**Serum metabolites of BALB/c mice through early and acute Babesia microti infection (negative mode)**

Female BALB/c mice were infected by intraperitoneal injection of 10^7 red blood cells carrying Babesia microti, a protozoan that multiplies inside red blood cells. Serum was taken at day 2 (early infection) and day 9 (acute infection) and compared with serum from uninfected mice. Metabolites were measured by reverse-phase LC-MS in negative ion mode.

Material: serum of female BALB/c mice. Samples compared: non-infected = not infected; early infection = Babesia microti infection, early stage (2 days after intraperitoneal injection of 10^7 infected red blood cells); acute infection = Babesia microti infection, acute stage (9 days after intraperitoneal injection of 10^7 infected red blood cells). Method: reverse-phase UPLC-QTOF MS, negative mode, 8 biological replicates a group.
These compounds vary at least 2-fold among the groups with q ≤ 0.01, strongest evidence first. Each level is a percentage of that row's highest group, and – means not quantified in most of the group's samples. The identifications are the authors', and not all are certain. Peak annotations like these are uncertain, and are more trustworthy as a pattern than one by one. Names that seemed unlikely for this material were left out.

| name | non-infected | early infection | acute infection |
| --- | --- | --- | --- |
| Taurocholic acid | 4 | 7 | 100 |
| 12-HETE | 100 | 63 | 3 |
| Indoxyl sulfate | 100 | 66 | 19 |
| Thymidine | 39 | 36 | 100 |
| Glycerol 3-phosphate | 84 | 100 | 31 |
| Hippuric acid | 100 | 64 | 16 |
| Tauroursodeoxycholic acid | 17 | 44 | 100 |
| 13-HODE | 100 | 99 | 27 |
| 3-Hydroxydecanoic acid | 100 | 80 | 36 |
| Hydrocinnamic acid | 100 | 82 | 20 |
| 3-Hydroxyoctanoic acid | 100 | 88 | 41 |
| Methylmalonic acid | 78 | 100 | 45 |
| Isovalerylglycine | 62 | 44 | 100 |

Most of the variation appears at the acute stage. Taurocholic acid rises steeply then and tauroursodeoxycholic acid climbs through both stages, while 12-HETE, 13-HODE, hippuric acid, indoxyl sulfate and hydrocinnamic acid fall. Much of the 12-HETE in serum is made by platelets during clotting, so its drop may partly reflect platelet numbers in severely infected animals rather than lipid metabolism.